# Fecal metabolites in a mouse model of polycystic ovary syndrome (high-fat diet plus DHEA) versus chow-fed controls, negative ion mode

Young female C57BL/6 mice were given antibiotics to clear their gut bacteria. They were then either fed a 60% fat purified diet with daily injections of the androgen precursor dehydroepiandrosterone (DHEA), which models polycystic ovary syndrome, or kept on ordinary chow with vehicle (sesame oil) injections. Fecal pellets were collected after 20 days and profiled by untargeted liquid chromatography-mass spectrometry.

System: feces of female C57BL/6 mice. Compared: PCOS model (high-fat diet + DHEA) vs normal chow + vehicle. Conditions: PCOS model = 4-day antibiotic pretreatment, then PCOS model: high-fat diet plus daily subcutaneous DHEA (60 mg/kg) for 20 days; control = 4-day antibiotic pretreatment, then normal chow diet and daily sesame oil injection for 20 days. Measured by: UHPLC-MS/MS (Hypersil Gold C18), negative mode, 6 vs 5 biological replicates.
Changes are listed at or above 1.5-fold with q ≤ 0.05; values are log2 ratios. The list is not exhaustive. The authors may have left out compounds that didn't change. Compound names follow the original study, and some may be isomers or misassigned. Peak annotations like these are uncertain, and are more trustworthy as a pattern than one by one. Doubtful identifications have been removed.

Of 8 compounds tested, none was higher and 8 lower in “PCOS model” than in “control”.

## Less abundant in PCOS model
cis-Aconitic acid: -6.8, 6/6 agree; 2-Isopropylmalic acid: -5.3, 6/6 agree; Folic acid: -5.3, 6/6 agree; Dihydrocaffeic acid: -3.8, 6/6 agree; Gluconolactone: -3.8, 6/6 agree; Stachyose: -3.4, 6/6 agree; Isoquercitrin: -3.2, 6/6 agree; 4-Pyridoxic acid: -2.8, 6/6 agree.

Every metabolite listed is lower in the model mice, including the oligosaccharide stachyose and the flavonoid glucoside isoquercitrin. These plant-derived compounds fit the switch from plant-based chow to a purified high-fat diet, so diet and DHEA effects cannot be separated here. Only metabolites the authors had already flagged as differing among groups were reported.